## Nicotinic acid (entries 1 to 233 of 467)

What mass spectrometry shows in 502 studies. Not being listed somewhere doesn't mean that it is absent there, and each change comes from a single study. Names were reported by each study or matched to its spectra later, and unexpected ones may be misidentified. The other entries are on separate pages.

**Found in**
- feces (Mus musculus)  52 studies
- feces (Homo sapiens)  37 studies
- cecal contents (Mus musculus)  14 studies
- liver (Mus musculus)  14 studies
- colon contents (Mus musculus)  11 studies
- blood serum (Mus musculus)  9 studies
- rumen fluid (Bos taurus)  8 studies
- cecal contents (Gallus gallus)  6 studies
- cultured cells (Staphylococcus aureus)  6 studies
- cultured cells (Escherichia coli)  5 studies
- blood serum (Homo sapiens)  5 studies
- blood plasma (Homo sapiens)  5 studies
- intestinal contents (Mus musculus)  4 studies
- leaf (Arabidopsis thaliana)  3 studies
- head (Drosophila melanogaster)  3 studies
- urine (Homo sapiens)  3 studies
- saliva (Homo sapiens)  3 studies
- cultured cells (Klebsiella pneumoniae)  3 studies
- blood plasma (Mus musculus)  3 studies
- cecal contents (Rattus norvegicus)  3 studies
- blood serum (Rattus norvegicus)  3 studies
- cultured cells (Salmonella enterica)  3 studies
- root (Arabidopsis thaliana)  2 studies
- seed (Arabidopsis thaliana)  2 studies
- rumen fluid (Bos grunniens)  2 studies
- feces (Bos taurus)  2 studies
- rectal contents (Bos taurus)  2 studies
- blood serum (Bos taurus)  2 studies
- rumen fluid (Capra hircus)  2 studies
- seed (Chenopodium quinoa)  2 studies
- cultured cells (Chlorella sp.)  2 studies
- intestinal contents (Cyprinus carpio)  2 studies
- larva (Danio rerio)  2 studies
- liver (Eleutheronema tetradactylum)  2 studies
- root (Glycine max)  2 studies
- seed (Glycine max)  2 studies
- HEK293 cells (Homo sapiens)  2 studies
- sputum (Homo sapiens)  2 studies
- intestinal contents (Larimichthys crocea)  2 studies
- brain (Mus musculus)  2 studies
- colon (Mus musculus)  2 studies
- hepatocellular carcinoma (Mus musculus)  2 studies
- heart (Mus musculus)  2 studies
- leaf (Nicotiana tabacum)  2 studies
- seed (Oryza sativa)  2 studies
- grain (Oryza sativa)  2 studies
- rumen fluid (Ovis aries)  2 studies
- blood plasma (Rattus norvegicus)  2 studies
- feces (Rattus norvegicus)  2 studies
- liver (Rattus norvegicus)  2 studies
- cultured cells (Saccharomyces cerevisiae)  2 studies
- fruit (Solanum lycopersicum)  2 studies
- cultured cells (Streptococcus pneumoniae)  2 studies
- colon contents (Sus scrofa)  2 studies
- cultured cells (Synechococcus sp.)  2 studies
- cultured cells (Acidithiobacillus ferrooxidans)  1 study
- coral fragment (Acropora digitifera)  1 study
- intestinal contents (Acrossocheilus fasciatus)  1 study
- salivary gland (Aedes aegypti)  1 study
- cultured cells (Aeromonas veronii)  1 study
- skin (Ahaetulla prasina)  1 study
- cultured cells (Alexandrium pacificum)  1 study
- cultured cells (Alexandrium sp.)  1 study
- leaf (Amaranthus caudatus)  1 study
- seed (Amaranthus caudatus)  1 study
- seed (Amaranthus cruentus)  1 study
- leaf (Amaranthus hypochondriacus)  1 study
- seed (Amaranthus hypochondriacus)  1 study
- cultured cells (Amphidinium sp.)  1 study
- jejunal contents (Anas platyrhynchos)  1 study
- feces (Andrias davidianus)  1 study
- embryo (Anopheles gambiae)  1 study
- hindgut (Apis mellifera)  1 study
- abdomen (Apis mellifera)  1 study
- hemolymph (Apis mellifera)  1 study
- liver (Aquarana catesbeiana)  1 study
- leaf (Arabidopsis lyrata)  1 study
- leaf (Arabidopsis thaliana with Botrytis cinerea)  1 study
- whole plant (Arabidopsis thaliana)  1 study
- shoot (Arabidopsis thaliana)  1 study
- seedling (Arabidopsis thaliana)  1 study
- cell suspension culture (Arabidopsis thaliana)  1 study
- aerial parts (Arabidopsis thaliana)  1 study
- mycelium (Aspergillus fumigatus)  1 study
- polyp (Aurelia coerulea)  1 study
- polyp (Aurelia coerulea with Bacillus paramycoides)  1 study
- fruiting body (Auricularia heimuer)  1 study
- cultured cells (Auxenochlorella pyrenoidosa)  1 study
- leaf (Avena sativa)  1 study
- coelomic fluid (Azumapecten farreri)  1 study
- cultured cells (Bacteria)  1 study
- hemolymph (Bombus terrestris)  1 study
- midgut (Bombyx mori)  1 study
- whole organism (Bombyx mori)  1 study
- Malpighian tubules (Bombyx mori)  1 study
- whole larva (Bombyx mori)  1 study
- liver (Bos grunniens)  1 study
- milk (Bos grunniens)  1 study
- jejunum (Bos grunniens)  1 study
- jejunum (Bos grunniens with Escherichia coli)  1 study
- jejunum (Bos grunniens with Escherichia coli with Pediococcus pentosaceus)  1 study
- liver (Bos taurus)  1 study
- rumen epithelium (Bos taurus)  1 study
- blood plasma (Bos taurus)  1 study
- milk (Bos taurus)  1 study
- mammary epithelial cells (Bos taurus)  1 study
- mesophyll cells (Brassica napus)  1 study
- guard cells (Brassica napus)  1 study
- root (Brassica rapa)  1 study
- milk (Bubalus bubalis)  1 study
- tea infusion (Camellia sinensis)  1 study
- milk (Camelus bactrianus)  1 study
- cultured cells (Candida albicans)  1 study
- cultured cells (Candida glabrata)  1 study
- rectal contents (Capra hircus)  1 study
- milk (Capra hircus)  1 study
- feces (Capra hircus)  1 study
- ovary (Capra hircus)  1 study
- uterus (Capra hircus)  1 study
- shoot apical meristem (Carica papaya)  1 study
- feces (Cervus elaphus)  1 study
- cultured cells (Chaetoceros sp.)  1 study
- seed (Chenopodium album)  1 study
- seed (Chenopodium formosanum)  1 study
- leaf (Chimonobambusa quadrangularis)  1 study
- cultured cells (Chlamydomonas reinhardtii)  1 study
- pistil (Clematis)  1 study
- cultured cells (Coscinodiscus granii)  1 study
- cultured cells (Coscinodiscus granii with Lagenisma coscinodisci)  1 study
- sperm (Crassostrea gigas)  1 study
- oocytes (Crassostrea gigas)  1 study
- whole plant (Cremastra appendiculata)  1 study
- needle (Cryptomeria fortunei)  1 study
- root (Cucurbita pepo)  1 study
- hindgut (Cyprinus carpio)  1 study
- hindgut (Cyprinus carpio with Aeromonas hydrophila)  1 study
- mycelium (Cytospora chrysosperma)  1 study
- xylem (Dalbergia odorifera)  1 study
- larva (Danio rerio with Streptococcus pneumoniae)  1 study
- mycelium (Diaporthe nobilis with Bacillus velezensis)  1 study
- bulbil (Dioscorea polystachya)  1 study
- cultured cells (Ditylum sp.)  1 study
- carcass (Drosophila melanogaster)  1 study
- whole body (Drosophila melanogaster)  1 study
- muscle (Drosophila melanogaster)  1 study
- cultured cells (Dunaliella sp.)  1 study
- gut (Eisenia fetida)  1 study
- intestine (Eleutheronema tetradactylum)  1 study
- cultured cells (Emiliania huxleyi)  1 study
- cultured cells (Enterococcus faecalis)  1 study
- milk (Equus asinus)  1 study
- milk (Equus caballus)  1 study
- floral nectar (Eriobotrya japonica)  1 study
- honey (Eriobotrya japonica)  1 study
- feces (Felis catus)  1 study
- root (Fragaria x ananassa)  1 study
- mycelium (Fusarium oxysporum)  1 study
- ileal contents (Gallus gallus)  1 study
- intestinal contents (Gallus gallus)  1 study
- blood serum (Gallus gallus)  1 study
- feces (Gallus gallus)  1 study
- liver (Gallus gallus)  1 study
- subcutaneous adipose tissue (Gallus gallus domesticus)  1 study
- tuber (Gastrodia elata with Heyndrickxia coagulans)  1 study
- leaf (Ginkgo biloba)  1 study
- mycelium (Glomerella cingulata)  1 study
- tempeh (Glycine max with Rhizopus sp.)  1 study
- leaf (Glycine max)  1 study
- stem (Glycine max)  1 study
- cultured cells (Hannaella zeae)  1 study
- cultured cells (Helicobacter pylori)  1 study
- liver (Homo sapiens)  1 study
- MT-4 cells (Homo sapiens)  1 study
- HCCLM3 cells (Homo sapiens)  1 study
- fibroblasts (Homo sapiens)  1 study
- colorectal tumor (Homo sapiens)  1 study
- vaginal secretion (Homo sapiens)  1 study
- seminal plasma (Homo sapiens)  1 study
- vagina (Homo sapiens)  1 study
- H1792 cells (Homo sapiens)  1 study
- bronchoalveolar lavage fluid (Homo sapiens)  1 study
- colostrum (Homo sapiens)  1 study
- dried blood spot (Homo sapiens)  1 study
- cerebrospinal fluid (Homo sapiens)  1 study
- breast milk (Homo sapiens)  1 study
- adipose tissue (Homo sapiens)  1 study
- tear fluid (Homo sapiens)  1 study
- Hep3B cells (Homo sapiens)  1 study
- podocytes (Homo sapiens)  1 study
- AGS cells (Homo sapiens with Helicobacter pylori)  1 study
- AGS cells (Homo sapiens with Helicobacter pylori with Latilactobacillus sakei)  1 study
- AGS cells (Homo sapiens)  1 study
- A2780/DDP cells (Homo sapiens)  1 study
- breast (Homo sapiens)  1 study
- bronchial epithelial lining fluid (Homo sapiens)  1 study
- oropharynx (Homo sapiens)  1 study
- SCC13 cells (Homo sapiens)  1 study
- milk (Homo sapiens)  1 study
- nasal mucus (Homo sapiens)  1 study
- H9 embryonic stem cells (Homo sapiens)  1 study
- ascending aorta (Homo sapiens)  1 study
- THP-1 cells (Homo sapiens)  1 study
- HepG2 cells (Homo sapiens)  1 study
- ISE6 cells (Ixodes scapularis)  1 study
- ISE6 cells (Ixodes scapularis with Anaplasma phagocytophilum)  1 study
- ISE6 cells (Ixodes scapularis with Borrelia burgdorferi)  1 study
- ISE6 cells (Ixodes scapularis with Rickettsia buchneri)  1 study
- leaf (Kandelia obovata)  1 study
- mycelium (Kitasatospora aureofaciens)  1 study
- cultured cells (Komagataella phaffii)  1 study
- aerial parts (Limoniastrum monopetalum)  1 study
- shoot (Lotus japonicus)  1 study
- bud (Lycium barbarum)  1 study
- forewing (Lycorma delicatula)  1 study
- feces (Manis javanica with Manis pentadactyla)  1 study
- root (Medicago sativa)  1 study
- leaf (Medicago sativa)  1 study
- seed (Medicago truncatula)  1 study
- cultured cells (Microcystis aeruginosa)  1 study
- intestinal contents (Micropterus salmoides)  1 study
- hippocampus (Mus musculus)  1 study
- chondrocytes (Mus musculus)  1 study
- duodenal contents (Mus musculus)  1 study
- jejunal contents (Mus musculus)  1 study
- ileal contents (Mus musculus)  1 study
- feces (Mus musculus with Romboutsia ilealis)  1 study
- feces (Mus musculus with Chlamydia muridarum)  1 study
- femur (Mus musculus)  1 study
- heart left ventricle (Mus musculus)  1 study
- feces (Mus musculus with Rhizopus microsporus)  1 study
- jejunum (Mus musculus)  1 study
- medial prefrontal cortex (Mus musculus)  1 study
- BV-2 cells (Mus musculus)  1 study